**Metabolites of human AGS gastric adenocarcinoma cells carrying a control vector, positive-ion LC-MS**

AGS is a human gastric adenocarcinoma cell line. These cells carried a negative-control vector, serving as the reference in a study of circSLTM, a circular RNA reported to suppress gastric cancer growth and promote ferroptosis. Washed cell pellets were extracted in cold methanol and analysed by untargeted reverse-phase LC-MS in positive ion mode.

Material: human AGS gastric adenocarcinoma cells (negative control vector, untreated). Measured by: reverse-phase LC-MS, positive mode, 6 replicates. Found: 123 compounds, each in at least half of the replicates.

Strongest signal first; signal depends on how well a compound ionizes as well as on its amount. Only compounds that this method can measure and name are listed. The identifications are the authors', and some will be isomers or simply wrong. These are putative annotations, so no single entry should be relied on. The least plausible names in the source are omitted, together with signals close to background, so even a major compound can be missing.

Leucine
Phenylalanine
Tyrosine
Methionine
Nicotinamide
Valine
Creatine
PC 16:1_16:1
Choline
CAR 2:0
CAR 4:0
ADMA
LPC 16:0
LPC 18:1
Adenosine
Tryptophan
Arginine
SM 34:1;O2
Cytidine
Guanidoacetic acid
Spermidine
Glycerophosphocholine
CMP
Ile-Pro
S-Lactoylglutathione
LPC 18:2
Lysine
PC 18:0_18:1
Sphingosine
Glutamine
LPC 18:0
Spermine
Cholesterol
Leu-Val
NADP+
SM 18:1;O2/18:1
Creatinine
Ala-Pro
Pro-Pro
Ala-Glu
Asn-Pro
CDP-choline
PC 18:1_18:1
Pyridoxine
CAR 16:0
ADP
Leu-Thr
Pro-Asn
N6-Acetyllysine
Histidine
Pyridoxal
Asp-Phe
Leu-Phe
His-Leu
Asp-Tyr
SM 34:2;O2
Met-Asn
Met-Glu
Asp-Glu
Ala-Gln
Arg-Phe
Lys-Val
LPE 22:4
Met-Gln
3-Hydroxyisovalerylcarnitine
His-Tyr
MG 14:0
Ala-Ala
Ophthalmic acid
CAR 14:0
1-Methyladenosine
5-Methyltetrahydrofolic acid
Ala-Met
LPE 20:5
Met-Pro
Lys-Tyr
gamma-Glu-Cys
Lys-Phe
PE 20:4/P-18:0
Thiamine
Asn-Lys
CAR 18:1
S-Adenosylmethionine
FAD
Met-Ser
Met-Thr
Deoxyadenosine
NMN
LPC 22:6
Ketoleucine
N-Acetylarginine
Deoxyguanosine
Met-Asp
His-Met
HexCer 18:1;O2/16:0
LPC 14:1
CAR 18:0
N-Acetylasparagine
N6,N6,N6-Trimethyllysine
LPE 22:5
LPC 20:2
CAR 12:0
MG 18:1
LPC 22:5
Arg-Gly
Deoxycytidine
Asn-Asp
Asn-His
Arg-Gln
Leu-Cys
Cystine
CAR 8:0
His-Ala
Homocysteine
MG 16:1
His-Pro
Lys-Lys
Taurine
Deoxyuridine
CAR 18:2
LPC 20:0
His-Lys
Phe-Ala

Free amino acids dominate the top of the list, led by leucine, phenylalanine, tyrosine and methionine. Nicotinamide, creatine, choline and short-chain acylcarnitines (acetyl- and butyrylcarnitine) follow, together with phosphatidylcholines and lysophosphatidylcholines. Because ionization efficiency differs widely between compounds, intensities indicate relative detection rather than true abundance.